Title: 13-Methylmyristic acid

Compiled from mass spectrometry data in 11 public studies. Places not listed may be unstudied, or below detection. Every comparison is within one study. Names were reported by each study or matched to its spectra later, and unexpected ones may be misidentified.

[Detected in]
* head (Drosophila melanogaster) [2 studies]
* blood plasma (Homo sapiens) [2 studies]
* whole body (Drosophila melanogaster) [1 study]
* feces (Felis catus) [1 study]
* PC-3M cells (Homo sapiens) [1 study]
* feces (Homo sapiens) [1 study]
* blood serum (Mus musculus) [1 study]
* colonic contents (Ovis aries) [1 study]
* hepatopancreas (Penaeus vannamei) [1 study]
* cultured cells (Streptomyces virginiae) [1 study]

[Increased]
* KMT9α siRNA knockdown vs control siRNA (72 h), in human PC-3M prostate cancer cells: 2.2x (n=6)

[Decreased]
* infants vs their mothers, in human feces: 3x (n=65)